# Nucleotides and glutathione in whole deyolked 24 hpf zebrafish embryos

Whole zebrafish embryos were collected at 24 hours post-fertilization. Their yolk was removed, and small polar metabolites were extracted and measured by hydrophilic-interaction chromatography with negative-mode mass spectrometry. These are control siblings from a study of embryos lacking both zebrafish orthologs of the splicing regulator RBFOX2, a gene linked to hypoplastic left heart syndrome. The authors quantified only a small panel of energy-related compounds, chiefly nucleotides and glutathione.

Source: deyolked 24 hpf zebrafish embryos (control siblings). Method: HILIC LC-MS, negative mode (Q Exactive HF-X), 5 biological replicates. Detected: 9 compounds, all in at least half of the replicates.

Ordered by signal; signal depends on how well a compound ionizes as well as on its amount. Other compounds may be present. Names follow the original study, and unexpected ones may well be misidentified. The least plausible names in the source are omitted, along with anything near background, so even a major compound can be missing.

rank	metabolite
1	ATP
2	ADP
3	AMP
4	UTP
5	GTP
6	Glutathione
7	CTP
8	GMP
9	IMP

The adenine nucleotides ATP, ADP and AMP give the strongest signals and are close to one another, while the other nucleoside triphosphates are weaker. Ionization efficiency differs between compounds, so the ordering across different molecules is only approximate.